Title: Water-extractable metabolites in the rhizosphere soil of tobacco (Nicotiana tabacum) given chemical fertilizer only

Tobacco seedlings were grown in rhizoboxes in a climate chamber with a mineral NPK fertilizer and no organic or bio-organic amendment, serving as the reference condition in a study of continuous cropping obstacles. Rhizosphere soil was taken from the middle layer of each rhizobox, extracted with water, and analysed by widely targeted LC-MS/MS in positive ion mode. Compounds in such extracts can come from root exudates, soil microbes and organic matter, so they cannot be assigned to the plant alone.

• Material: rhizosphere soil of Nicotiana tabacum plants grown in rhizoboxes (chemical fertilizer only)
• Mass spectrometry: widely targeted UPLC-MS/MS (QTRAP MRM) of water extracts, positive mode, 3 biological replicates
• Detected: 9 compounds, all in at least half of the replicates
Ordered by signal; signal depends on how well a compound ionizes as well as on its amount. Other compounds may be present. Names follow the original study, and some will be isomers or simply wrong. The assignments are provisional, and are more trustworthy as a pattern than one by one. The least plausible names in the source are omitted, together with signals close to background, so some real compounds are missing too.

Rank	Metabolite
1	Spermine
2	Adenosine (tentative)
3	beta-Ionone
4	Benzoic acid
5	2'-Deoxyinosine
6	Thymidine
7	Methionine sulfoxide
8	Cinnamic acid
9	Nicotinic acid

The detected compounds include the polyamine spermine, several nucleosides (adenosine, 2'-deoxyinosine, thymidine) and simple aromatic acids such as benzoic, cinnamic and nicotinic acid, which fit a mix of root and microbial turnover products. Adenosine is a tentative identification.